== Metabolites detected in colonic contents of weaned piglets by negative-mode LC-MS ==

Colonic contents were collected from weaned piglets that were either left unchallenged, challenged with enterotoxigenic Escherichia coli K88, or fed quercetin and then challenged. Quercetin is a dietary flavonoid with anti-inflammatory and antioxidant properties, and ETEC K88 is a common cause of diarrhoea in weaned pigs. The contents were analysed by untargeted reverse-phase LC-MS/MS in negative ion mode, and names from all animals are listed together.

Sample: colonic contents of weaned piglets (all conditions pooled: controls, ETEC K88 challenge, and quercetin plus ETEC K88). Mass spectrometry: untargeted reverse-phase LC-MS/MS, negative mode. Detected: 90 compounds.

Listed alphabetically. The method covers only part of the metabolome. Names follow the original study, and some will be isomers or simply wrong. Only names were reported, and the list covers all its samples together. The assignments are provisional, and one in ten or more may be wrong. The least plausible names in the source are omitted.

13-HODE
2'-Deoxyinosine
2-Hydroxy-3-methylbutyric acid
2-Hydroxycaproic acid
2-Hydroxyglutaric acid
2-Hydroxyisobutyric acid
2-Hydroxyisocaproic acid
2-Hydroxyphenylacetic acid
2-Methylbutyric acid
2-Oxoglutaric acid
3,4-Dihydroxybutyric acid
3-Hydroxybutyric acid
3-Hydroxydodecanoic acid
3-Hydroxyhexadecanoic acid
4-Acetamidobutanoic acid
4-Pyridoxic acid
9,10-DiHOME
9-HODE
Ala-Ile
Asp-Leu
Azelaic acid
Benzoic acid
Caffeic acid
Chenodeoxycholic acid
Citrulline
Deoxyguanosine
Deoxyuridine
Dihydrocaffeic acid
Dodecanedioic acid
Enterolactone
Ferulic acid
Galacturonic acid
Glu-Ala
Glucose
Glyceric acid
Glycerophosphoglycerol
Glycocholic acid
Glycodeoxycholic acid
Glycolithocholic acid
Guanosine
Hippuric acid
HODE
Hypoxanthine
Indolelactic acid
Inosine
Isobutyrylglycine
Isoquercitrin
Isorhamnetin
Kynurenic acid
Lactic acid
Leu-Ala
Leu-Pro
Leu-Tyr
Leu-Val
LPC 18:2
LPE 16:0
LPE 16:1
LPE 18:1
LPE 18:2
LPG 16:0
LPG 18:1
LPI 16:0
LPI 18:1
Malic acid
Maltose
N-Acetylalanine
N-Acetylaspartic acid
N-Acetylglutamic acid
N-Acetylmethionine
N-Acetylneuraminic acid
N-Acetylphenylalanine
N-Acetyltyrosine
N-Acetylvaline
N-Glycolylneuraminic acid
Nicotinic acid
Orotic acid
Oxalic acid
p-Cresol sulfate
Pseudouridine
Ribose
Stercobilin
Succinic acid
Taurocholic acid
Taurolithocholic acid
Thymidine
Tryptophan
Tyrosine
UMP
Uridine
Xanthine

Both glycine- and taurine-conjugated bile acids appear, along with microbial or microbe–host co-metabolites such as p-cresol sulfate, hippuric acid, indolelactic acid and the bilirubin breakdown product stercobilin. Isorhamnetin, a methylated quercetin metabolite, may come from the supplement given to some of the animals, while isoquercitrin, a quercetin glucoside, and ferulic and caffeic acids are typical plant phenolics that could equally come from feed.